== PE P-18:0_20:4 ==

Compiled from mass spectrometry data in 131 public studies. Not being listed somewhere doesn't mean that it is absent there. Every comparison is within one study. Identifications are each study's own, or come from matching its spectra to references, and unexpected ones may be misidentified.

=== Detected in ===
  blood plasma (Homo sapiens) — 13 studies
  blood serum (Mus musculus) — 13 studies
  liver (Mus musculus) — 12 studies
  blood serum (Homo sapiens) — 7 studies
  brain (Mus musculus) — 6 studies
  HCT116 cells (Homo sapiens) — 3 studies
  hippocampus (Mus musculus) — 3 studies
  blood plasma (Mus musculus) — 3 studies
  blood serum (Rattus norvegicus) — 3 studies
  saliva (Homo sapiens) — 2 studies
  breast milk (Homo sapiens) — 2 studies
  cerebral cortex (Mus musculus) — 2 studies
  gastrocnemius muscle (Mus musculus) — 2 studies
  colon (Mus musculus) — 2 studies
  heart (Mus musculus) — 2 studies
  skin (Mus musculus) — 2 studies
  colon contents (Mus musculus) — 2 studies
  skin (Anas platyrhynchos) — 1 study
  liver (Aquarana catesbeiana) — 1 study
  polyp (Aurelia coerulea) — 1 study
  polyp (Aurelia coerulea with Bacillus paramycoides) — 1 study
  coelomic fluid (Azumapecten farreri) — 1 study
  BmN cells (Bombyx mori) — 1 study
  jejunal contents (Bos taurus) — 1 study
  lung (Canis lupus familiaris) — 1 study
  lung (Canis lupus familiaris with Toxocara canis) — 1 study
  antler tip mesenchyme (Cervus nippon) — 1 study
  blood serum (Gallus gallus) — 1 study
  HONE-1 cells (Homo sapiens) — 1 study
  MT-4 cells (Homo sapiens) — 1 study
  seminal plasma (Homo sapiens) — 1 study
  iPSC-derived brain organoids (Homo sapiens) — 1 study
  colorectal tumor (Homo sapiens) — 1 study
  diabetic foot ulcer (Homo sapiens with Staphylococcus aureus) — 1 study
  HEC-1-B cells (Homo sapiens) — 1 study
  tear fluid (Homo sapiens) — 1 study
  786-O xenograft tumor (Homo sapiens with Mus musculus) — 1 study
  glioma cells (Homo sapiens) — 1 study
  cortical organoids (Homo sapiens) — 1 study
  SH-SY5Y cells (Homo sapiens) — 1 study
  breast (Homo sapiens) — 1 study
  bronchial epithelial lining fluid (Homo sapiens) — 1 study
  sputum (Homo sapiens) — 1 study
  Ramos cells (Homo sapiens) — 1 study
  urine (Homo sapiens) — 1 study
  feces (Homo sapiens) — 1 study
  blood plasma (Homo sapiens with Trypanosoma brucei) — 1 study
  gingiva (Homo sapiens) — 1 study
  meningioma (Homo sapiens) — 1 study
  MRC-5 cells (Homo sapiens) — 1 study
  MRC-5 cells (Homo sapiens with Human betaherpesvirus 5) — 1 study
  OVCAR-8 cells (Homo sapiens) — 1 study
  in vitro-differentiated adipocytes (Homo sapiens) — 1 study
  cerebral cortex (Homo sapiens) — 1 study
  corpus callosum (Homo sapiens) — 1 study
  PANC-1 cells (Homo sapiens) — 1 study
  SW1990 cells (Homo sapiens) — 1 study
  intestinal contents (Micropterus salmoides) — 1 study
  bone marrow-derived dendritic cells (Mus musculus) — 1 study
  striatum (Mus musculus) — 1 study
  EO771 cells (Mus musculus) — 1 study
  tumor-associated macrophages (Mus musculus) — 1 study
  frontal lobe (Mus musculus) — 1 study
  C2C12 cells (Mus musculus) — 1 study
  hepatocytes (Mus musculus) — 1 study
  feces (Mus musculus) — 1 study
  colorectal tumor (Mus musculus) — 1 study
  colon contents (Mus musculus with Toxoplasma gondii) — 1 study
  stomach (Mus musculus) — 1 study
  lens (Mus musculus) — 1 study
  epididymal white adipose tissue (Mus musculus) — 1 study
  skeletal muscle (Mus musculus) — 1 study
  visceral white adipose tissue (Mus musculus) — 1 study
  embryonic stem cells (Mus musculus) — 1 study
  kidney (Mus musculus) — 1 study
  retina (Mus musculus) — 1 study
  colon contents (Mus musculus with Trichinella spiralis) — 1 study
  articular cartilage (Mus musculus) — 1 study
  alveolar macrophages (Mus musculus) — 1 study
  left ventricle (Papio anubis) — 1 study
  biceps femoris muscle (Sus scrofa) — 1 study
  abdominal subcutaneous adipose tissue (Sus scrofa) — 1 study
  perivascular adipose tissue (Sus scrofa) — 1 study
  bone marrow adipose tissue (Sus scrofa) — 1 study
  mesenteric adipose tissue (Sus scrofa) — 1 study
  epicardial adipose tissue (Sus scrofa) — 1 study
  omental adipose tissue (Sus scrofa) — 1 study
  subcutaneous adipose tissue (Sus scrofa) — 1 study
  intermuscular adipose tissue (Sus scrofa) — 1 study
  mammary adipose tissue (Sus scrofa) — 1 study
  pericardial adipose tissue (Sus scrofa) — 1 study
  perirenal adipose tissue (Sus scrofa) — 1 study
  retroperitoneal adipose tissue (Sus scrofa) — 1 study
  spleen-associated adipose tissue (Sus scrofa) — 1 study
  heart (Sus scrofa) — 1 study
  liver (Sus scrofa) — 1 study
  blood serum (Sus scrofa) — 1 study
  blubber (Tursiops truncatus) — 1 study

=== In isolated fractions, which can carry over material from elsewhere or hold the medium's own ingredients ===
  PANC-1 cells, culture medium (Homo sapiens) — 1 study
  adipocytes, culture medium (Homo sapiens) — 1 study

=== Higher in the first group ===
  Faecalibacterium prausnitzii plus Peptostreptococcus stomatis vs no bacterial intervention — colorectal tumours of AOM/DSS-treated female C57BL/6J mice — 3.1× (n=3)
  high-fat diet vs control diet (17 weeks), Klb floxed mice — liver of mice — 2.1× (n=6)
  high-fat diet vs control diet — liver of mice — 1.9× (n=3)
  high-fat diet vs control diet — liver of male ICR mice — 1.5× (n=6)

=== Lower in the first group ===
  cold exposure (-15 °C, 5 days) vs room temperature (23 °C) — biceps femoris muscle of 75-day-old Hezuo pigs — 6× (n=6)
  transplant recipients at acute GvHD onset vs healthy sibling donors — EDTA blood plasma of adults — 1.5× (n=12)
  acute GVHD onset vs no GVHD (day 90), allogeneic stem cell transplant recipients — human EDTA blood plasma from adults in HLA-identical sibling stem cell transplant pairs — 2× (n=26)
  transplant recipients at acute GVHD onset vs healthy sibling donors — human EDTA blood plasma from adults in HLA-identical sibling stem cell transplant pairs — 2.7× (n=26)
  fatal vs asymptomatic COVID-19 — serum of adult COVID-19 patients without major comorbidities — 2.4× (n=16)
  breast cancer vs healthy controls — blood serum of adult women — 1.8× (n=27)
  ECI2 overexpression vs negative control vector — human HCT116 colorectal cancer cells — 1.6× (n=3)
  PEX3 knockout vs non-targeting control, both uninfected — human MRC-5 lung fibroblasts — 1.8× (n=3)
  PEX3 knockout vs non-targeting control, both HCMV-infected — human MRC-5 lung fibroblasts — 2.3× (n=3)